PE 16:0_22:6

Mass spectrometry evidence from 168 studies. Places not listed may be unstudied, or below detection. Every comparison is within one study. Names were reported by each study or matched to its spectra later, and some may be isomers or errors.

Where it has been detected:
  blood plasma (Homo sapiens)  16 studies
  blood serum (Mus musculus)  16 studies
  liver (Mus musculus)  12 studies
  blood serum (Homo sapiens)  11 studies
  heart (Mus musculus)  7 studies
  brain (Mus musculus)  6 studies
  colon (Mus musculus)  4 studies
  blood plasma (Mus musculus)  3 studies
  blood serum (Rattus norvegicus)  3 studies
  HCT116 cells (Homo sapiens)  2 studies
  breast milk (Homo sapiens)  2 studies
  intestinal contents (Larimichthys crocea)  2 studies
  cerebral cortex (Mus musculus)  2 studies
  hippocampus (Mus musculus)  2 studies
  skeletal muscle (Mus musculus)  2 studies
  feces (Mus musculus)  2 studies
  colon contents (Mus musculus)  2 studies
  kidney (Mus musculus)  2 studies
  liver (Rattus norvegicus)  2 studies
  coelomic fluid (Azumapecten farreri)  1 study
  liver (Canis lupus familiaris)  1 study
  lung (Canis lupus familiaris)  1 study
  lung (Canis lupus familiaris with Toxocara canis)  1 study
  CHO-K1 cells (Cricetulus griseus)  1 study
  kidney marrow (Danio rerio)  1 study
  brain (Eleutheronema tetradactylum)  1 study
  liver (Eleutheronema tetradactylum)  1 study
  blood plasma (Gallus gallus)  1 study
  blood plasma (Gallus gallus with Mycoplasma synoviae)  1 study
  blood serum (Gallus gallus)  1 study
  blood (Homo sapiens)  1 study
  HEK293T cells (Homo sapiens)  1 study
  Huh7 cells (Homo sapiens)  1 study
  iPSC-derived brain organoids (Homo sapiens)  1 study
  colorectal tumor (Homo sapiens)  1 study
  HK-2 cells (Homo sapiens)  1 study
  A549 cells (Homo sapiens)  1 study
  breast cancer xenograft (Homo sapiens with Mus musculus)  1 study
  breast cancer xenograft (Homo sapiens with Mus musculus with Gallus gallus)  1 study
  stomach (Homo sapiens)  1 study
  diabetic foot ulcer (Homo sapiens with Staphylococcus aureus)  1 study
  saliva (Homo sapiens)  1 study
  NCI-H460 cells (Homo sapiens)  1 study
  HEC-1-B cells (Homo sapiens)  1 study
  left atrial appendage (Homo sapiens)  1 study
  tear fluid (Homo sapiens)  1 study
  seminal plasma (Homo sapiens)  1 study
  N/TERT-1 cells (Homo sapiens)  1 study
  786-O xenograft tumor (Homo sapiens with Mus musculus)  1 study
  cortical organoids (Homo sapiens)  1 study
  podocytes (Homo sapiens)  1 study
  SH-SY5Y cells (Homo sapiens)  1 study
  Ramos cells (Homo sapiens)  1 study
  urine (Homo sapiens)  1 study
  blood plasma (Homo sapiens with Trypanosoma brucei)  1 study
  oropharynx (Homo sapiens)  1 study
  uterine fluid (Homo sapiens)  1 study
  meningioma (Homo sapiens)  1 study
  semen (Homo sapiens)  1 study
  HepG2 cells (Homo sapiens)  1 study
  OVCAR-8 cells (Homo sapiens)  1 study
  786-O cells (Homo sapiens)  1 study
  in vitro-differentiated adipocytes (Homo sapiens)  1 study
  cerebral cortex (Homo sapiens)  1 study
  corpus callosum (Homo sapiens)  1 study
  PANC-1 cells (Homo sapiens)  1 study
  SW1990 cells (Homo sapiens)  1 study
  breast cancer cell lines (Homo sapiens)  1 study
  bone marrow-derived dendritic cells (Mus musculus)  1 study
  cecal contents (Mus musculus)  1 study
  lung (Mus musculus)  1 study
  striatum (Mus musculus)  1 study
  EO771 cells (Mus musculus)  1 study
  sperm (Mus musculus)  1 study
  medial prefrontal cortex (Mus musculus)  1 study
  skin wound (Mus musculus)  1 study
  spleen B cells (Mus musculus)  1 study
  4T1 tumor (Mus musculus)  1 study
  skin (Mus musculus)  1 study
  inguinal white adipose tissue (Mus musculus)  1 study
  tear fluid (Mus musculus)  1 study
  C2C12 cells (Mus musculus)  1 study
  hepatocytes (Mus musculus)  1 study
  left ventricle (Mus musculus)  1 study
  colon contents (Mus musculus with Toxoplasma gondii)  1 study
  subcutaneous adipose tissue (Mus musculus)  1 study
  stomach (Mus musculus)  1 study
  lens (Mus musculus)  1 study
  lens fiber cells (Mus musculus)  1 study
  epididymal white adipose tissue (Mus musculus)  1 study
  visceral white adipose tissue (Mus musculus)  1 study
  CD8-positive T cells (Mus musculus)  1 study
  embryonic stem cells (Mus musculus)  1 study
  testis (Mus musculus)  1 study
  glioma (Mus musculus)  1 study
  retina (Mus musculus)  1 study
  colon contents (Mus musculus with Trichinella spiralis)  1 study
  skeletal muscle satellite cells (Ovis aries)  1 study
  left ventricle (Papio anubis)  1 study
  colon (Rattus norvegicus)  1 study
  cardiomyocytes (Rattus norvegicus)  1 study
  oocytes (Sus scrofa)  1 study
  backfat (Sus scrofa)  1 study
  abdominal subcutaneous adipose tissue (Sus scrofa)  1 study
  perivascular adipose tissue (Sus scrofa)  1 study
  bone marrow adipose tissue (Sus scrofa)  1 study
  mesenteric adipose tissue (Sus scrofa)  1 study
  epicardial adipose tissue (Sus scrofa)  1 study
  omental adipose tissue (Sus scrofa)  1 study
  subcutaneous adipose tissue (Sus scrofa)  1 study
  intermuscular adipose tissue (Sus scrofa)  1 study
  mammary adipose tissue (Sus scrofa)  1 study
  pericardial adipose tissue (Sus scrofa)  1 study
  perirenal adipose tissue (Sus scrofa)  1 study
  retroperitoneal adipose tissue (Sus scrofa)  1 study
  spleen-associated adipose tissue (Sus scrofa)  1 study
  heart (Sus scrofa)  1 study
  liver (Sus scrofa)  1 study
  blood serum (Sus scrofa)  1 study

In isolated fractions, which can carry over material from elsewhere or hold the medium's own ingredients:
  Huh7 cells, Golgi apparatus (Homo sapiens)  1 study
  brain, synaptic junctions (Mus musculus)  1 study
  brain, crude synaptosomal fraction (Rattus norvegicus)  1 study
  brain, synaptosomes (Rattus norvegicus)  1 study
  brain, synaptic junctions (Rattus norvegicus)  1 study

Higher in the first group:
  transplant recipients without GVHD (day 90) vs healthy sibling donors, in human EDTA blood plasma from adults in HLA-identical sibling stem cell transplant pairs: 2.2-fold (n=30)
  transplant recipients at acute GVHD onset vs healthy sibling donors, in human EDTA blood plasma from adults in HLA-identical sibling stem cell transplant pairs: 2.8-fold (n=26)
  intratracheal LPS (8 h) vs saline, in serum of male C57BL/6 mice: 2.2-fold (n=5)
  chronic kidney disease vs healthy, in human serum: 3.1-fold (n=9)
  critical vs asymptomatic COVID-19, in serum of adult COVID-19 patients without major comorbidities: 2-fold (n=5)
  fatal vs asymptomatic COVID-19, in serum of adult COVID-19 patients without major comorbidities: 2.9-fold (n=16)
  24 h activation vs naive (0 h), in splenic CD8+ T cells from 8-week-old C57BL/6J mice, cultured in vitro: 2.5-fold (n=3)
  acute Toxoplasma gondii ME49 infection (day 10) vs PBS-gavaged uninfected, in colonic contents of female C57BL/6J mice: 3.5-fold (n=6)

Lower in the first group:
  hepatocellular carcinoma vs healthy donors, in human blood plasma: 1.6-fold (n=35)
  96 h after activation vs naive (0 h), in splenic CD8+ T cells from 8-week-old C57BL/6J mice, cultured in vitro: 2-fold (n=3)
  TOFA (8 h) vs DMSO, in SV40 large T-immortalized mouse embryonic fibroblasts: 1.7-fold (n=3)
  TOFA plus erastin vs erastin alone (8 h), in SV40 large T-immortalized mouse embryonic fibroblasts: 1.6-fold (n=3)
  ECI2 overexpression vs negative control vector, in human HCT116 colorectal cancer cells: 1.6-fold (n=3)
  ischemia-reperfusion injury (45 days) vs uninjured, aged mice, in kidneys of male C57BL/6J mice: 2-fold (n=3)
  MMD knockout vs non-targeting control, in human OVCAR-8 ovarian carcinoma cells: 1.7-fold (n=3)
  gonadotropin-treated idiopathic hypogonadotropic hypogonadism vs healthy, in seminal plasma of men: 3.7-fold (n=13)